Metabolite changes in Streptomyces virginiae KH13 mycelium confronting a fungal plant pathogen (positive-ion mode)

Streptomyces strain KH13 (Streptomyces virginiae) inhibits fungal plant pathogens on agar. In a face-to-face plate assay the bacterium was streaked 5 cm from a fungal plug and grown for six days at 28 °C until an inhibition zone formed, then its mycelium was scraped off and compared with KH13 grown alone. Metabolites were measured by a widely targeted LC-MS/MS panel in positive-ion mode.

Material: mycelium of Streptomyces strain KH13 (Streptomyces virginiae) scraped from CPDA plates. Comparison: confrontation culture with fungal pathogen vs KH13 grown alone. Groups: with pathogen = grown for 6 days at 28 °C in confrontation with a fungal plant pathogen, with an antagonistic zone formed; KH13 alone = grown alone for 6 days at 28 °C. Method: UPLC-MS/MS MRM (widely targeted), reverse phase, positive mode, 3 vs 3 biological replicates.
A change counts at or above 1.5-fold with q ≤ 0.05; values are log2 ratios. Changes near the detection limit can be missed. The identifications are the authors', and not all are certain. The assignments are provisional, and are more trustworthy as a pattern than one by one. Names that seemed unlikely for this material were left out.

Of 131 compounds tested, 33 were higher and 24 lower in “with pathogen” than in “KH13 alone”.

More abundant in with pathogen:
Glu-Ser | +5.2, 3/3 agree
Gly-Pro | +4.2, 3/3 agree
Leu-Met | +4.1, 3/3 agree
Glu-Tyr | +3.6, 3/3 agree
Pro-Gly | +3.4, 3/3 agree
Glu-Trp (tentative) | +3.4, 3/3 agree
Ile-Phe | +3.0, 3/3 agree
Betaine (tentative) | +2.6, 3/3 agree
Leu-Arg | +2.5, 3/3 agree
Glu-Met (tentative) | +2.3, 3/3 agree
Ala-Glu | +2.3, 3/3 agree
Cystine | +2.1, 3/3 agree
Ala-Trp | +2.0, 3/3 agree
Tyr-Leu | +2.0, 3/3 agree
LPE 17:0 | +1.6, 3/3 agree
Asparagine | +1.5, 3/3 agree
Val-Pro | +1.4, 3/3 agree
Met-Asn | +1.2, 3/3 agree
Ornithine | +1.2, 3/3 agree
Val-Phe | +1.2, 3/3 agree
Ala-Lys | +1.1, 3/3 agree
LPE 16:0 (tentative) | +0.9, 3/3 agree
N-Acetylmethionine | +0.9, 3/3 agree
Ile-Asn | +0.9, 3/3 agree
Val-Leu | +0.9, 3/3 agree
Arginine | +0.9, 3/3 agree
Leu-Pro | +0.8, 3/3 agree
Gln-Gly | +0.8, 3/3 agree
Ala-Phe | +0.8, 3/3 agree
Leu-Phe | +0.7, 3/3 agree
Asp-Trp | +0.7, 3/3 agree
Lys-Gly | +0.7, 3/3 agree
Inosine | +0.6, 3/3 agree

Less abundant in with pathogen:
Ile-Leu | -2.9, 3/3 agree
Thymine | -2.4, 3/3 agree
Cytosine | -2.4, 3/3 agree
Asn-Ile | -2.3, 3/3 agree
AMP | -2.3, 3/3 agree
N-Acetylcadaverine | -1.9, 3/3 agree
Asn-Leu | -1.9, 3/3 agree
4-Aminobenzoic acid | -1.8, 3/3 agree
N-Acetylarginine | -1.5, 3/3 agree
IMP | -1.4, 3/3 agree
Kynurenine | -1.3, 3/3 agree
Anthranilic acid | -1.3, 3/3 agree
CMP | -1.3, 3/3 agree
N-Acetylphenylalanine | -1.3, 3/3 agree
dAMP | -1.2, 3/3 agree
Deoxycytidine (tentative) | -1.2, 3/3 agree
Cadaverine | -1.1, 3/3 agree
GMP | -0.8, 3/3 agree
Pantothenic acid | -0.8, 3/3 agree
Guanine (tentative) | -0.7, 3/3 agree
Adenine | -0.7, 3/3 agree
Deoxyadenosine (tentative) | -0.7, 3/3 agree
O-Acetylhomoserine | -0.7, 3/3 agree
Lys-Asp | -0.6, 3/3 agree

Many dipeptides, such as Glu-Ser, Gly-Pro and Leu-Met, are strongly higher in the confronted mycelium, while nucleotides and nucleobases including AMP, IMP, CMP, cytosine and thymine are lower. The mycelium was scraped from agar shared with the fungus, so peptides from proteolysis in the medium or compounds diffusing from the pathogen may contribute to the differences.